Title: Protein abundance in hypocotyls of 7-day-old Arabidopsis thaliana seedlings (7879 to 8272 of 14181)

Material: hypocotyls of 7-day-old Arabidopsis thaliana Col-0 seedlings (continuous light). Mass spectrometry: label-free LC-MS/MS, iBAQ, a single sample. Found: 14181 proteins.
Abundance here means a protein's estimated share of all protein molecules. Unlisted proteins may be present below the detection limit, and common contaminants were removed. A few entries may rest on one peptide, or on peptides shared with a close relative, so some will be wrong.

rank,gene,name,amount (ppm)
7879,At3g46450,SEC14 cytosolic factor family protein / phosphoglyceride transfer family protein,4.3
7880,At1g22960,"Pentatricopeptide repeat-containing protein At1g22960, mitochondrial",4.3
7881,CPK7,Calcium-dependent protein kinase 7,4.3
7882,ENAP1,Trihelix transcription factor ENAP1,4.3
7883,At2g19870,"rRNA methyltransferase 1, mitochondrial",4.3
7884,PLP3A,Thioredoxin domain-containing protein PLP3A,4.3
7885,At1g29220,Transcriptional regulator family protein,4.3
7886,CLPB4,"Chaperone protein ClpB4, mitochondrial",4.3
7887,MES17,Methylesterase 17,4.3
7888,PDPK2,3-phosphoinositide-dependent protein kinase 2,4.3
7889,B3GALT14,"Probable beta-1,3-galactosyltransferase 14",4.3
7890,At1g44800,WAT1-related protein At1g44800,4.3
7891,At1g20132,GDSL-like Lipase/Acylhydrolase superfamily protein,4.3
7892,AT5G17270,,4.3
7893,At2g48090,Uncharacterized protein,4.3
7894,PDP1,PWWP domain-containing protein 1,4.3
7895,At3g29680,BAHD acyltransferase At3g29680,4.3
7896,TSO2,Ribonucleoside-diphosphate reductase small chain C,4.3
7897,CRCK3,Calmodulin-binding receptor-like cytoplasmic kinase 3,4.3
7898,At3g13700,RNA-binding (RRM/RBD/RNP motifs) family protein,4.3
7899,PUB44,U-box domain-containing protein 44,4.3
7900,At1g76760,"Thioredoxin Y1, chloroplastic",4.3
7901,ECI1,"Enoyl-CoA delta isomerase 1, peroxisomal",4.2
7902,At1g23120,Polyketide cyclase/dehydrase and lipid transport superfamily protein,4.2
7903,MAN7,"Mannan endo-1,4-beta-mannosidase 7",4.2
7904,At4g38260,(thale cress) hypothetical protein,4.2
7905,ING2,PHD finger protein ING2,4.2
7906,LOH1,Ceramide synthase LOH1,4.2
7907,At5g66330,Leucine-rich repeat (LRR) family protein,4.2
7908,LHP1,Chromo domain-containing protein LHP1,4.2
7909,At5g14460,tRNA pseudouridine(55) synthase,4.2
7910,DDR4,DDT domain-containing protein DDR4,4.2
7911,CSK,"Chloroplast sensor kinase, chloroplastic",4.2
7912,TAF6,Transcription initiation factor TFIID subunit 6,4.2
7913,At5g01800,Pulmonary surfactant-associated protein B,4.2
7914,DUF2,DUF724 domain-containing protein 2,4.2
7915,XPD,General transcription and DNA repair factor IIH helicase subunit XPD,4.2
7916,At2g22120,RING-CH-type domain-containing protein,4.2
7917,CHR24,Protein CHROMATIN REMODELING 24,4.2
7918,At5g08500,Transmembrane CLPTM1 family protein,4.2
7919,MBD6,Methyl-CpG-binding domain-containing protein 6,4.2
7920,At1g01920,SET domain-containing protein,4.2
7921,GASA3,Gibberellin-regulated protein 3,4.2
7922,PLP9,Probable inactive patatin-like protein 9,4.2
7923,At5g48350,exoribonuclease II,4.2
7924,At5g56450,"Probable ADP,ATP carrier protein At5g56450",4.2
7925,At3g21600,Senescence/dehydration-associated protein-like protein,4.2
7926,At1g26520,CobW C-terminal domain-containing protein,4.2
7927,SFH3,Phosphatidylinositol/phosphatidylcholine transfer protein SFH3,4.2
7928,At3g52120,SURP and G-patch domain-containing protein 1-like protein,4.2
7929,At2g29210,Putative proline-rich protein,4.2
7930,At5g63410,Protein kinase domain-containing protein,4.2
7931,AHL11,AT-hook motif nuclear-localized protein 11,4.2
7932,At3g15160,AP-5 complex subunit zeta-1,4.2
7933,At3g13990,GBF-interacting protein 1 N-terminal domain-containing protein,4.2
7934,GTF2H2,General transcription factor IIH subunit 2,4.2
7935,WRKY4,Probable WRKY transcription factor 4,4.2
7936,CYP72A13,Cytochrome P450 72A13,4.2
7937,At5g44990,Glutathione S-transferase family protein,4.2
7938,ATJ6,Chaperone protein dnaJ 6,4.2
7939,PAH1,Phosphatidate phosphatase PAH1,4.2
7940,At2g43670,"Putative beta-1,3-glucanase, C terminal",4.2
7941,WDL1,Protein WVD2-like 1,4.2
7942,SWI3D,SWI/SNF complex subunit SWI3D,4.2
7943,ABCC5,ABC transporter C family member 5,4.2
7944,At5g37590,Tetratricopeptide repeat (TPR)-like superfamily protein,4.2
7945,MAP70.2,Microtubule-associated protein 70-2,4.2
7946,MES8,Methylesterase 8,4.2
7947,NUP93B,Nuclear pore complex protein NUP93B,4.2
7948,At5g09270,(thale cress) hypothetical protein,4.2
7949,At3g26990,At3g26990,4.2
7950,PME7,Probable pectinesterase/pectinesterase inhibitor 7,4.2
7951,At1g61100,Disease resistance protein (TIR class),4.2
7952,AFB2,Protein AUXIN SIGNALING F-BOX 2,4.2
7953,At5g15750,U3 small nucleolar ribonucleoprotein protein IMP3,4.2
7954,At4g08940,At4g08940,4.2
7955,IDD5,"Protein indeterminate-domain 5, chloroplastic",4.2
7956,UGT87A2,UDP-glycosyltransferase 87A2,4.2
7957,At1g75130,Putative cytochrome P450,4.2
7958,At4g14096,F-box/LRR-repeat protein At4g14096,4.1
7959,GSTL1,Glutathione S-transferase L1,4.1
7960,At3g58530,F-box protein At3g58530,4.1
7961,PRMT16,Protein arginine N-methyltransferase 1.6,4.1
7962,At4g09630,Transmembrane protein (DUF616),4.1
7963,PCO4,Plant cysteine oxidase 4,4.1
7964,At2g25100,Ribonuclease H2 subunit A,4.1
7965,COPT2,Copper transporter 2,4.1
7966,At1g02270,Uncharacterized calcium-binding protein At1g02270,4.1
7967,SHH2,Protein SAWADEE HOMEODOMAIN HOMOLOG 2,4.1
7968,At2g45260,Myosin-4 protein (DUF641),4.1
7969,NERD,Zinc finger CCCH domain-containing protein 19,4.1
7970,At5g55720,Putative pectate lyase 21,4.1
7971,CID9,Polyadenylate-binding protein-interacting protein 9,4.1
7972,CAN2,Staphylococcal-like nuclease CAN2,4.1
7973,GAUT3,Probable galacturonosyltransferase 3,4.1
7974,PAT10,Protein S-acyltransferase 10,4.1
7975,PCMP-E80,Pentatricopeptide repeat-containing protein At3g28660,4.1
7976,RLT2,Homeobox-DDT domain protein RLT2,4.1
7977,At4g00755,F-box protein At4g00755,4.1
7978,MRE11,Double-strand break repair protein MRE11,4.1
7979,SDE3,Probable RNA helicase SDE3,4.1
7980,At4g32750,(thale cress) hypothetical protein,4.1
7981,PEPR1,Leucine-rich repeat receptor-like protein kinase PEPR1,4.1
7982,NRPC2,DNA-directed RNA polymerase III subunit 2,4.1
7983,SRK2I,Serine/threonine-protein kinase SRK2I,4.1
7984,CDKB2-2,Cyclin-dependent kinase B2-2,4.1
7985,At4g35320,(thale cress) hypothetical protein,4.1
7986,At1g05910,ATPase family AAA domain-containing protein At1g05910,4.1
7987,EB1B,Microtubule-associated protein RP/EB family member 1B,4.1
7988,At4g35500,non-specific serine/threonine protein kinase,4.1
7989,At3g17420,Probable receptor-like protein kinase At3g17420,4.1
7990,At5g37710,Alpha/beta-Hydrolases superfamily protein,4.1
7991,At1g77020,DNAJ heat shock N-terminal domain-containing protein,4.1
7992,VPS2.3,Vacuolar protein sorting-associated protein 2 homolog 3,4.1
7993,At5g17280,(thale cress) hypothetical protein,4.1
7994,At4g01990,"Pentatricopeptide repeat-containing protein At4g01990, mitochondrial",4.1
7995,ABCG14,ABC transporter G family member 14,4.1
7996,OTU3,OVARIAN TUMOR DOMAIN-containing deubiquitinating enzyme 3,4.1
7997,AP2,Floral homeotic protein APETALA 2,4.1
7998,At4g24175,Uncharacterized protein,4.1
7999,ALMT9,Aluminum-activated malate transporter 9,4.1
8000,SK1,"Shikimate kinase 1, chloroplastic",4.1
8001,PIRL3,Plant intracellular Ras-group-related LRR protein 3,4.1
8002,HAM1,Histone acetyltransferase of the MYST family 1,4.1
8003,BG5,"Probable glucan endo-1,3-beta-glucosidase BG5",4.1
8004,FK,Delta(14)-sterol reductase,4.1
8005,At4g10430,TMPIT-like protein,4.1
8006,SAC3,Phosphoinositide phosphatase SAC3,4.1
8007,PNSB3,"Photosynthetic NDH subunit of subcomplex B 3, chloroplastic",4.1
8008,EMB2759,,4.1
8009,HCC2,"Protein SCO1 homolog 2, mitochondrial",4.1
8010,At3g55960,(thale cress) hypothetical protein,4.1
8011,At3g02300,(thale cress) hypothetical protein,4.1
8012,At3g26950,Transmembrane protein,4.1
8013,WDL2,Protein WVD2-like 2,4
8014,DMT1,DNA (cytosine-5)-methyltransferase 1,4
8015,At3g10780,Transmembrane emp24 domain-containing protein p24delta6,4
8016,At1g56230,Enolase (DUF1399),4
8017,AT1G29820,,4
8018,MMS19,MMS19 nucleotide excision repair protein homolog,4
8019,RST1,Protein RST1,4
8020,MPK15,Mitogen-activated protein kinase 15,4
8021,TBL5,Protein trichome birefringence-like 5,4
8022,FPP3,Filament-like plant protein 3,4
8023,At3g62970,Zinc finger (C3HC4-type RING finger) family protein,4
8024,DIR23,Dirigent protein 23,4
8025,At5g57410,(thale cress) hypothetical protein,4
8026,At3g54980,"Pentatricopeptide repeat-containing protein At3g54980, mitochondrial",4
8027,CXE20,Carboxylesterase 20,4
8028,FRS12,Protein FAR1-RELATED SEQUENCE 12,4
8029,WAK1,Wall-associated receptor kinase 1,4
8030,DEGP14,Putative protease Do-like 14,4
8031,At5g22320,Leucine-rich repeat (LRR) family protein,4
8032,At5g09995,Transmembrane protein,4
8033,At4g24760,Alpha/beta-Hydrolases superfamily protein,4
8034,At5g66490,Uncharacterized protein At5g66490,4
8035,PAE6,Pectin acetylesterase 6,4
8036,At5g02590,Tetratricopeptide repeat (TPR)-like superfamily protein,4
8037,At5g07330,(thale cress) hypothetical protein,4
8038,At1g73350,Ankyrin repeat protein,4
8039,SCAR2,Protein SCAR2,4
8040,MED17,Mediator of RNA polymerase II transcription subunit 17,4
8041,AAE20,"Benzoate--CoA ligase, peroxisomal",4
8042,At5g67540,(thale cress) hypothetical protein,4
8043,PNSL3,"Photosynthetic NDH subunit of lumenal location 3, chloroplastic",4
8044,IAA7,Auxin-responsive protein IAA7,4
8045,PPA1,Soluble inorganic pyrophosphatase 1,4
8046,At5g38220,Serine aminopeptidase S33 domain-containing protein,4
8047,PI4KG7,Phosphatidylinositol 4-kinase gamma 7,4
8048,At1g73930,AT1G73930 protein,4
8049,At1g71240,"Chromosome-partitioning protein, putative (DUF639)",4
8050,PLA1,Phospholipase A I,4
8051,At2g31340,Emb1381,4
8052,HAB2,Protein phosphatase 2C 7,4
8053,At3g49320,Metal-dependent protein hydrolase,4
8054,At4g31130,(thale cress) hypothetical protein,4
8055,At5g59610,Uncharacterized protein At5g59610,4
8056,TRZ3,"tRNase Z TRZ3, mitochondrial",4
8057,ICU11,2-oxoglutarate and iron-dependent oxygenase domain-containing protein ICU11,4
8058,CSN5B,COP9 signalosome complex subunit 5b,4
8059,At2g47370,Calcium-dependent phosphotriesterase superfamily protein,4
8060,PIRL1,Plant intracellular Ras-group-related LRR protein 1,4
8061,At2g36220,At2g36220/F2H17.17,3.9
8062,HSFA5,Heat stress transcription factor A-5,3.9
8063,MFDR,"NADPH:adrenodoxin oxidoreductase, mitochondrial",3.9
8064,At4g28070,AFG1-like ATPase family protein,3.9
8065,At5g22050,(thale cress) hypothetical protein,3.9
8066,PI,Floral homeotic protein PISTILLATA,3.9
8067,AGD15,Probable ADP-ribosylation factor GTPase-activating protein AGD15,3.9
8068,ARI7,Probable E3 ubiquitin-protein ligase ARI7,3.9
8069,AT4G00800,,3.9
8070,ZFP7,Zinc finger protein 7,3.9
8071,SYP21,Syntaxin-21,3.9
8072,At1g52420,(thale cress) hypothetical protein,3.9
8073,SAP1,Zinc finger A20 and AN1 domain-containing stress-associated protein 1,3.9
8074,MAD2,Mitotic spindle checkpoint protein MAD2,3.9
8075,At3g52070,Uncharacterized protein,3.9
8076,UBC22,Ubiquitin-conjugating enzyme E2 22,3.9
8077,ATG8D,Autophagy-related protein 8d,3.9
8078,UGT86A1,UDP-glycosyltransferase 86A1,3.9
8079,ATR3,NADPH-dependent diflavin oxidoreductase 1,3.9
8080,BPM4,BTB/POZ and MATH domain-containing protein 4,3.9
8081,OFUT27,O-fucosyltransferase 27,3.9
8082,PAT1H1,Protein PAT1 homolog 1,3.9
8083,AVT1C,Amino acid transporter AVT1C,3.9
8084,At3g25470,RNA-binding S4 domain-containing protein,3.9
8085,At4g38150,Pentatricopeptide repeat-containing protein At4g38150,3.9
8086,DTX19,Protein DETOXIFICATION 19,3.9
8087,AT5G50350,,3.9
8088,APD2,E3 ubiquitin-protein ligase APD2,3.9
8089,CML35,Probable calcium-binding protein CML35,3.9
8090,BZIP18,bZIP transcription factor 18,3.9
8091,At5g57210,Rab-GAP TBC domain-containing protein,3.9
8092,At1g67590,Remorin C-terminal domain-containing protein,3.9
8093,QKY,Protein QUIRKY,3.9
8094,EXLA2,Expansin-like A2,3.9
8095,TRZ4,"tRNAse Z TRZ4, mitochondrial",3.9
8096,At1g64890,Probable folate-biopterin transporter 7,3.9
8097,CRK38,Cysteine-rich receptor-like protein kinase 38,3.9
8098,DTX46,"Protein DETOXIFICATION 46, chloroplastic",3.9
8099,NTAQ1,Protein N-terminal glutamine amidohydrolase,3.9
8100,At1g61667,Transmembrane protein,3.9
8101,At5g02130,Tetratricopeptide repeat (TPR)-like superfamily protein,3.9
8102,At1g01930,Uncharacterized protein At1g01930,3.9
8103,At1g01770,Propionyl-CoA carboxylase,3.9
8104,At5g60030,Uncharacterized protein,3.9
8105,CRL,"Chromophore lyase CRL, chloroplastic",3.9
8106,EXO84C,Exocyst complex component EXO84C,3.9
8107,MSI5,WD-40 repeat-containing protein MSI5,3.9
8108,ABCA1,ABC transporter A family member 1,3.9
8109,CRY2,Cryptochrome-2,3.9
8110,At4g34220,Receptor protein kinase-like protein At4g34220,3.9
8111,At1g53050,F8L10.9 protein,3.9
8112,ARC3,"Protein ACCUMULATION AND REPLICATION OF CHLOROPLASTS 3, chloroplastic",3.9
8113,RID1,Pre-mRNA-splicing factor ATP-dependent RNA helicase DEAH10,3.9
8114,At3g48540,dCMP deaminase,3.9
8115,PDE318,,3.9
8116,At1g30890,Integral membrane HRF1 family protein,3.9
8117,At4g19900,Uncharacterized protein At4g19900,3.9
8118,At2g38680,5'-nucleotidase,3.9
8119,ALKBH1C,DNA N(6)-methyladenine demethylase ALKBH1C,3.9
8120,KIN5C,Kinesin-like protein KIN-5C,3.9
8121,FKBP17-1,"Peptidyl-prolyl cis-trans isomerase FKBP17-1, chloroplastic",3.9
8122,At5g06330,(thale cress) hypothetical protein,3.9
8123,FRS9,Protein FAR1-RELATED SEQUENCE 9,3.9
8124,At1g43910,AAA-ATPase At1g43910,3.9
8125,At1g79270,YTH domain-containing family protein,3.9
8126,At3g02060,"ATP-dependent DNA helicase At3g02060, chloroplastic",3.9
8127,D6PKL2,Serine/threonine-protein kinase D6PKL2,3.9
8128,At1g19860,Zinc finger CCCH domain-containing protein 6,3.9
8129,At4g33945,Armadillo repeat-containing protein 6,3.8
8130,At1g19690,At1g19690,3.8
8131,At2g40860/At2g40870,Protein kinase and PP2C-like domain-containing protein,3.8
8132,At1g75670,DNA-directed RNA polymerase subunit,3.8
8133,LPR1,Multicopper oxidase LPR1,3.8
8134,CYP709B3,Cytochrome P450 709B3,3.8
8135,At5g20220,Zinc knuckle (CCHC-type) family protein,3.8
8136,AT4G169907,,3.8
8137,At4g37440,Uncharacterized protein At4g37440,3.8
8138,FTB,Protein farnesyltransferase subunit beta,3.8
8139,CTL2,Chitinase-like protein 2,3.8
8140,At2g39725,(thale cress) hypothetical protein,3.8
8141,AOX1B,"Ubiquinol oxidase 1b, mitochondrial",3.8
8142,ATG1A,Serine/threonine-protein kinase ATG1a,3.8
8143,At1g56290,CwfJ-like family protein,3.8
8144,MLO10,MLO-like protein 10,3.8
8145,NSL1,MACPF domain-containing protein NSL1,3.8
8146,At5g60170,RNA binding (RRM/RBD/RNP motifs) family protein,3.8
8147,At3g11960,Cleavage and polyadenylation specificity factor (CPSF) A subunit protein,3.8
8148,At5g67220,tRNA-dihydrouridine(16/17) synthase [NAD(P)(+)],3.8
8149,RH17,DEAD-box ATP-dependent RNA helicase 17,3.8
8150,EXPA17,Putative expansin-A17,3.8
8151,TRM10,,3.8
8152,EB1A,Microtubule-associated protein RP/EB family member 1A,3.8
8153,BEH4,BES1/BZR1 homolog protein 4,3.8
8154,ATG5,Autophagy protein 5,3.8
8155,TFIIA-S,Transcription initiation factor IIA subunit 2,3.8
8156,BCDH BETA1,"2-oxoisovalerate dehydrogenase subunit beta 1, mitochondrial",3.8
8157,AUG6,AUGMIN subunit 6,3.8
8158,RBCX2,"Chaperonin-like RbcX protein 2, chloroplastic",3.8
8159,At4g33490,Eukaryotic aspartyl protease family protein,3.8
8160,AGP18,Lysine-rich arabinogalactan protein 18,3.8
8161,At5g27970,ARM repeat superfamily protein,3.8
8162,MDAR3,Monodehydroascorbate reductase 3,3.8
8163,PHL3,Protein PHR1-LIKE 3,3.8
8164,YLMG1-2,"YlmG homolog protein 1-2, chloroplastic",3.8
8165,RABE1E,Ras-related protein RABE1e,3.8
8166,PAE10,Pectin acetylesterase 10,3.8
8167,AT5G46190,,3.8
8168,PAD4,Lipase-like PAD4,3.8
8169,ETR1,Ethylene receptor 1,3.8
8170,CIPK25,CBL-interacting serine/threonine-protein kinase 25,3.8
8171,At1g24300,GYF domain-containing protein,3.8
8172,AMP1,Probable glutamate carboxypeptidase AMP1,3.8
8173,BOR5,Putative boron transporter 5,3.8
8174,IPK1,Inositol-pentakisphosphate 2-kinase,3.8
8175,MED28,Mediator of RNA polymerase II transcription subunit 28,3.8
8176,GH3.10,Indole-3-acetic acid-amido synthetase GH3.10,3.8
8177,At4g12840,GTPase Der (DUF707),3.8
8178,At5g66910,Probable disease resistance protein At5g66910,3.8
8179,TRB3,Telomere repeat-binding factor 3,3.8
8180,EAF1A,Chromatin modification-related protein EAF1 A,3.8
8181,MAN2,"Mannan endo-1,4-beta-mannosidase 2",3.8
8182,PBL27,Serine/threonine-protein kinase PBL27,3.8
8183,TAF4B,Transcription initiation factor TFIID subunit 4b,3.8
8184,At3g03130,LisH domain-like protein,3.8
8185,RH36,DEAD-box ATP-dependent RNA helicase 36,3.8
8186,PTL,Trihelix transcription factor PTL,3.8
8187,FIPS5,FIP1[V]-like protein,3.8
8188,PRA1C,PRA1 family protein C,3.8
8189,At3g04560,F7O18.3 protein,3.8
8190,GAE2,UDP-glucuronate 4-epimerase 2,3.8
8191,FDM1,Factor of DNA methylation 1,3.8
8192,CML26,Probable calcium-binding protein CML26,3.8
8193,PAM71-HL,"Protein PAM71-homolog, chloroplastic",3.8
8194,SBE3,"1,4-alpha-glucan-branching enzyme 3, chloroplastic/amyloplastic",3.7
8195,GCN2,eIF-2-alpha kinase GCN2,3.7
8196,CAPH,Condensin complex subunit 2,3.7
8197,ATHB-5,Homeobox-leucine zipper protein ATHB-5,3.7
8198,At4g25835,AAA-ATPase At4g25835,3.7
8199,At3g62920,(thale cress) hypothetical protein,3.7
8200,At3g15890,PTI1-like tyrosine-protein kinase At3g15890,3.7
8201,MICU,"Calcium uptake protein, mitochondrial",3.7
8202,AIP2,E3 ubiquitin-protein ligase AIP2,3.7
8203,NPF6.4,Protein NRT1/ PTR FAMILY 6.4,3.7
8204,ENGASE1,Cytosolic endo-beta-N-acetylglucosaminidase 1,3.7
8205,ABCB6,ABC transporter B family member 6,3.7
8206,AKRP,"Ankyrin repeat domain-containing protein, chloroplastic",3.7
8207,At4g18740,Rho termination factor,3.7
8208,At5g63000,"Complex I assembly factor TIMMDC1, mitochondrial",3.7
8209,TFB1-1,General transcription and DNA repair factor IIH subunit TFB1-1,3.7
8210,TAR2,Tryptophan aminotransferase-related protein 2,3.7
8211,LAC10,Laccase-10,3.7
8212,MSL10,Mechanosensitive ion channel protein 10,3.7
8213,CDC48C,Cell division control protein 48 homolog C,3.7
8214,TIM23-1,Mitochondrial import inner membrane translocase subunit TIM23-1,3.7
8215,SYP81,Syntaxin-81,3.7
8216,GTE8,Transcription factor GTE8,3.7
8217,ADS3,"Palmitoyl-monogalactosyldiacylglycerol delta-7 desaturase, chloroplastic",3.7
8218,PER4,Peroxidase 4,3.7
8219,CRK29,Cysteine-rich receptor-like protein kinase 29,3.7
8220,HSFA1A,Heat stress transcription factor A-1a,3.7
8221,At5g14500,glucose-6-phosphate 1-epimerase,3.7
8222,At4g10110,At4g10100,3.7
8223,TAF5,Transcription initiation factor TFIID subunit 5,3.7
8224,RDM1,Protein RDM1,3.7
8225,SSP5,,3.7
8226,VPS2.2,Vacuolar protein sorting-associated protein 2 homolog 2,3.7
8227,At1g62730,At1g62730,3.7
8228,MPK9,Mitogen-activated protein kinase 9,3.7
8229,TDR,Leucine-rich repeat receptor-like protein kinase TDR,3.7
8230,At1g76440,(thale cress) hypothetical protein,3.7
8231,At4g27380,AT4g27380/M4I22_190,3.7
8232,AUG7,AUGMIN subunit 7,3.7
8233,At5g23590,(thale cress) hypothetical protein,3.7
8234,At5g27395,Large ribosomal subunit protein mL45,3.7
8235,At1g60690,Probable aldo-keto reductase 3,3.7
8236,At5g16250,Transmembrane protein,3.7
8237,At5g24060,Pentatricopeptide repeat (PPR) superfamily protein,3.7
8238,XBAT35,Putative E3 ubiquitin-protein ligase XBAT35,3.7
8239,TOM40-2,Probable mitochondrial import receptor subunit TOM40-2,3.7
8240,AT5G22870,,3.7
8241,At1g36980,(thale cress) hypothetical protein,3.7
8242,At3g18640,Zinc finger CCCH domain-containing protein 38,3.7
8243,GLO4,Peroxisomal (S)-2-hydroxyacid oxidase GLO4,3.7
8244,THO1,THO complex subunit 1,3.7
8245,TBP2,TATA-box-binding protein 2,3.7
8246,AP1M1,AP-1 complex subunit mu-1,3.7
8247,At5g42320,Zn-dependent exopeptidases superfamily protein,3.7
8248,PP2C38,Probable protein phosphatase 2C 38,3.7
8249,At4g19610,Nucleotide/nucleic acid binding protein,3.7
8250,PUB43,U-box domain-containing protein 43,3.7
8251,AT1G03830,,3.7
8252,At5g19540,Thermosome subunit gamma,3.7
8253,CHIB1,Acidic endochitinase,3.7
8254,ARI8,Probable E3 ubiquitin-protein ligase ARI8,3.7
8255,CRK19,Cysteine-rich receptor-like protein kinase 19,3.7
8256,At3g47850,tRNA (Ile)-lysidine synthase,3.7
8257,PRA1H,PRA1 family protein H,3.7
8258,GG2,Guanine nucleotide-binding protein subunit gamma 2,3.7
8259,CESA2,Cellulose synthase A catalytic subunit 2 [UDP-forming],3.7
8260,MES7,Methylesterase 7,3.7
8261,TOPP6,Serine/threonine-protein phosphatase PP1 isozyme 6,3.7
8262,At5g55640,(thale cress) hypothetical protein,3.7
8263,At4g23540,ARM repeat superfamily protein,3.7
8264,SUN3,SUN domain-containing protein 3,3.7
8265,UGE2,UDP-glucose 4-epimerase 2,3.7
8266,ASPG2,Protein ASPARTIC PROTEASE IN GUARD CELL 2,3.7
8267,At5g13390,NEF1,3.6
8268,At1g11390,Protein kinase superfamily protein,3.6
8269,At5g60840,Uncharacterized protein,3.6
8270,At5g23110,Uncharacterized protein At5g23110,3.6
8271,At3g19310,MAP3K protein kinase-like protein,3.6
8272,ATL16,RING-H2 finger protein ATL16,3.6